== Serum metabolites of LPS-treated mice on high-fat versus normal diet (positive-ion LC-MS) ==

Mice were fed either a high-fat diet or a normal diet and treated with LPS, and their serum was profiled by untargeted liquid chromatography-mass spectrometry in positive ion mode. A high-fat diet alters the gut flora and so the microbial metabolites that enter the circulation. The study links such changes, including in the microbial metabolite deaminotyrosine, to chronic inflammatory pain.

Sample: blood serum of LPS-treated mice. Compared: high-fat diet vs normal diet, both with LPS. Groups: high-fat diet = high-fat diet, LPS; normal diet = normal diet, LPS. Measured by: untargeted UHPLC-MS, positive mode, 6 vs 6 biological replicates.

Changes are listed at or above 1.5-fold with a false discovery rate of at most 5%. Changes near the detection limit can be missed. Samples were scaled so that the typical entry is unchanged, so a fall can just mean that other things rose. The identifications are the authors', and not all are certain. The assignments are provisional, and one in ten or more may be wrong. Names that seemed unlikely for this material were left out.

Of 104 compounds tested, 17 were higher and 29 lower in “high-fat diet” than in “normal diet”.

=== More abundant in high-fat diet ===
* Sphinganine 1-phosphate  9.4x, 6/6 agree
* Corticosterone  8.8x, 6/6 agree
* N1-Methyl-4-pyridone-3-carboxamide  5.5x, 6/6 agree
* 3-Hydroxyanthranilic acid  5x, 6/6 agree
* LPE 22:5  3.4x, 6/6 agree
* S1P  3x, 6/6 agree
* PC 18:0_20:4  2.8x, 6/6 agree
* LPC 22:5  2.8x, 6/6 agree
* LPC 22:4  2.4x, 6/6 agree
* Nicotinamide  2.3x, 6/6 agree
* PC 36:2  2.1x, 6/6 agree
* LPC 20:4  1.8x, 6/6 agree
* CAR 18:0  1.8x, 6/6 agree
* Sphingosine  1.7x, 6/6 agree
* Pantothenic acid  1.6x, 6/6 agree
* CAR 18:1  1.6x, 6/6 agree
* Glycerophosphocholine  1.6x, 6/6 agree

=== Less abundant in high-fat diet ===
* Trimethylamine N-oxide  20x, 6/6 agree
* Phenylpropionylglycine  13x, 6/6 agree
* Cinnamoylglycine  11x, 6/6 agree
* 4-Guanidinobutanoic acid  10x, 6/6 agree
* Stachydrine  9.8x, 6/6 agree
* Hippuric acid  9.1x, 6/6 agree
* Cholic acid  7.1x, 5/6 agree
* Trigonelline  6.8x, 6/6 agree
* LPE 20:5  5.3x, 6/6 agree
* Indole-3-propionic acid  5.1x, 6/6 agree
* Kynurenic acid  4.7x, 6/6 agree
* Xanthurenic acid  4x, 6/6 agree
* CAR 3:0  3.1x, 6/6 agree
* Methionine  2.6x, 6/6 agree
* 2-Methylbutyrylcarnitine  2.5x, 6/6 agree
* LPC 15:0  2.3x, 6/6 agree
* gamma-Glu-Phe  2.2x, 6/6 agree
* gamma-Glu-Val  2.2x, 6/6 agree
* Equol  2.2x, 6/6 agree
* gamma-Glu-Leu  2.1x, 6/6 agree
* CAR 4:0  1.8x, 6/6 agree
* 4-Pyridoxic acid  1.8x, 6/6 agree
* 5-Aminovaleric acid betaine  1.7x, 6/6 agree
* LPE 16:0  1.7x, 6/6 agree
* LPC 17:0  1.7x, 6/6 agree
* Betaine  1.6x, 6/6 agree
* Tyrosine  1.6x, 6/6 agree
* LPE 18:2  1.5x, 6/6 agree
* CAR 18:2  1.5x, 6/6 agree

Several plant- or microbe-derived compounds are lower on the high-fat diet, including hippuric acid, cinnamoylglycine, phenylpropionylglycine, indole-3-propionic acid, stachydrine, trigonelline and trimethylamine N-oxide, consistent with less plant material and fibre and a changed gut flora. Corticosterone and the sphingoid phosphates S1P and sphinganine 1-phosphate are higher. Part of the contrast reflects differences in diet ingredients themselves.